Cer 44:1;O2

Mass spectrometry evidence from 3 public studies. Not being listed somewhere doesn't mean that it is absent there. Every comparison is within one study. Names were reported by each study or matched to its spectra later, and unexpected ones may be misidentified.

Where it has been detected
blood plasma (Homo sapiens)  1 study
esophageal squamous cell carcinoma cells (Homo sapiens)  1 study
blood serum (Homo sapiens)  1 study